PG 16:0_22:6

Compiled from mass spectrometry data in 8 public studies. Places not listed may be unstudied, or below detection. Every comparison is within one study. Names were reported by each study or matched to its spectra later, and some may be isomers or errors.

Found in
liver (Mus musculus); 2 studies
lung (Homo sapiens); 1 study
cerebral cortex (Homo sapiens); 1 study
heart (Mus musculus); 1 study
skin (Mus musculus); 1 study
colon (Mus musculus); 1 study
kidney (Mus musculus); 1 study

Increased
colon tissue of mice | pre-IBD (high-fat diet plus antibiotics) vs healthy control | 1.6x (n=6)

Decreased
colon tissue of mice | milk-derived extracellular vesicles vs untreated, both pre-IBD | 1.7x (n=6)
kidneys of male C57BL/6J mice | ischemia-reperfusion injury (45 days) vs uninjured, young mice | 1.7x (n=3)
kidneys of male C57BL/6J mice | ischemia-reperfusion injury (45 days) vs uninjured, aged mice | 3.8x (n=3)
kidneys of male C57BL/6J mice | aged (12 months) vs young (8 weeks), both after ischemia-reperfusion injury | 1.9x (n=3)